Metabolite levels in rice leaves under field warming at 15 and 30 days after flowering (negative-ion LC-MS)

Field-grown rice was either left at ambient temperature or warmed in the field during grain filling, by about 2.3 °C by day and 4.3 °C by night. Leaves were sampled 15 and 30 days after flowering, a period in which leaves senesce and remobilize nitrogen to the developing grain. Extracts were profiled by untargeted reversed-phase LC-MS in negative ion mode.

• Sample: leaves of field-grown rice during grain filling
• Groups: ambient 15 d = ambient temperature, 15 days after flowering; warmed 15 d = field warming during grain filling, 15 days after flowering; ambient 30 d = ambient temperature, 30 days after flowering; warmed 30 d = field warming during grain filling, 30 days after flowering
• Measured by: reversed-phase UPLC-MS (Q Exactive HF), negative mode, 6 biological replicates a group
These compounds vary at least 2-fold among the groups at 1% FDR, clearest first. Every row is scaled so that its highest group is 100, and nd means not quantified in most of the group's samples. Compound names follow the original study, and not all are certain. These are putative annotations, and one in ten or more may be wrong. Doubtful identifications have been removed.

Jasmonoylisoleucine: ambient 15 d = 100, warmed 15 d = 6, ambient 30 d = 12, warmed 30 d = 17; LPI 18:3: ambient 15 d = 100, warmed 15 d = 22, ambient 30 d = 9, warmed 30 d = 4; 9,10-DiHOME: ambient 15 d = 100, warmed 15 d = 34, ambient 30 d = 26, warmed 30 d = 15; 9,12,13-Trihydroxy-15-octadecenoic acid: ambient 15 d = 100, warmed 15 d = 40, ambient 30 d = 24, warmed 30 d = 16; 12-OPDA: ambient 15 d = 100, warmed 15 d = 42, ambient 30 d = 50, warmed 30 d = 19; 2-Oxoglutaric acid: ambient 15 d = 100, warmed 15 d = 80, ambient 30 d = 29, warmed 30 d = 20; Gluconic acid: ambient 15 d = 33, warmed 15 d = 20, ambient 30 d = 100, warmed 30 d = 43; LPI 16:0: ambient 15 d = 80, warmed 15 d = 34, ambient 30 d = 100, warmed 30 d = 21; 16-Hydroxyhexadecanoic acid: ambient 15 d = 100, warmed 15 d = 34, ambient 30 d = 15, warmed 30 d = 18; Serine: ambient 15 d = 88, warmed 15 d = 100, ambient 30 d = 87, warmed 30 d = 21; 12,13-DiHOME: ambient 15 d = 100, warmed 15 d = 50, ambient 30 d = 22, warmed 30 d = 16; LPG 16:0: ambient 15 d = 100, warmed 15 d = 68, ambient 30 d = 39, warmed 30 d = 25; PI 18:3_18:3: ambient 15 d = 69, warmed 15 d = 100, ambient 30 d = 30, warmed 30 d = 22; 13-HOTrE: ambient 15 d = 100, warmed 15 d = 47, ambient 30 d = 42, warmed 30 d = 25; Histidine: ambient 15 d = 72, warmed 15 d = 100, ambient 30 d = 79, warmed 30 d = 33; LPE 18:3: ambient 15 d = 100, warmed 15 d = 70, ambient 30 d = 35, warmed 30 d = 22; Aspartic acid: ambient 15 d = 100, warmed 15 d = 84, ambient 30 d = 81, warmed 30 d = 36; cis-Aconitic acid: ambient 15 d = 18, warmed 15 d = 34, ambient 30 d = 100, warmed 30 d = 68; Isoorientin: ambient 15 d = 47, warmed 15 d = 98, ambient 30 d = 75, warmed 30 d = 100; 12-Hydroxyjasmonic acid: ambient 15 d = 100, warmed 15 d = 27, ambient 30 d = 71, warmed 30 d = 46; Quinic acid: ambient 15 d = 36, warmed 15 d = 30, ambient 30 d = 100, warmed 30 d = 76; Threonine: ambient 15 d = 87, warmed 15 d = 100, ambient 30 d = 76, warmed 30 d = 41; Pheophorbide A: ambient 15 d = 83, warmed 15 d = 100, ambient 30 d = 56, warmed 30 d = 43; LPG 16:1: ambient 15 d = 100, warmed 15 d = 22, ambient 30 d = 41, warmed 30 d = 24.
Jasmonic acid: ambient 15 d = 100, warmed 15 d = 43, ambient 30 d = 29, warmed 30 d = 41; Allantoin: ambient 15 d = 84, warmed 15 d = 30, ambient 30 d = 98, warmed 30 d = 100; 13-HODE: ambient 15 d = 100, warmed 15 d = 64, ambient 30 d = 27, warmed 30 d = 36; Feruloylputrescine: ambient 15 d = 54, warmed 15 d = 100, ambient 30 d = 25, warmed 30 d = 52.

Jasmonates and related oxylipins, including jasmonoylisoleucine, 12-OPDA, jasmonic acid, the DiHOMEs and 13-HOTrE, are highest in ambient leaves at 15 days; jasmonoylisoleucine falls to 6% of that level under warming at the same stage. Serine, threonine and histidine peak in warmed leaves at 15 days and are lowest in warmed leaves at 30 days. cis-Aconitic, gluconic and quinic acids peak in ambient leaves at 30 days.